**Small molecules in Sphingomonas montis culture supernatant, positive-mode LC-MS**

Sphingomonas montis strain 491 was cultured alone in tryptic soy broth at 27 °C for three days. Its cell-free supernatant was extracted with organic solvent and analysed by untargeted reverse-phase LC-MS in positive ion mode. Spent broth of this kind contains metabolites released by the cells together with leftover peptides and nutrients from the casein and soy digests in the medium.

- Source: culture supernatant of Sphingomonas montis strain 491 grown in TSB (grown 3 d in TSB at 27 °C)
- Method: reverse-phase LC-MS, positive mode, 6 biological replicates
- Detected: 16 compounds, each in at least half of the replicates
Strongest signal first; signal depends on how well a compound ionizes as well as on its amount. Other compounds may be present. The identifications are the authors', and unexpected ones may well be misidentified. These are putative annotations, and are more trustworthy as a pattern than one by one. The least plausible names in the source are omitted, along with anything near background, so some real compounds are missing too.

- Proline
- Methionine
- Anthranilic acid
- Pro-Arg
- Pantothenic acid
- Gly-Pro
- Hypoxanthine
- N-Acetylphenylalanine
- Pro-Trp
- Indolelactic acid
- N-Acetylcadaverine
- Ala-Ala
- Thymine
- Riboflavin
- Ornithine
- Ser-Ala

Proline features strongly, both as the free amino acid and in several proline-containing dipeptides (Pro-Arg, Gly-Pro, Pro-Trp). Methionine, anthranilic acid and pantothenic acid are also among the higher-ranked compounds. Some of these may be unconsumed medium components rather than bacterial products.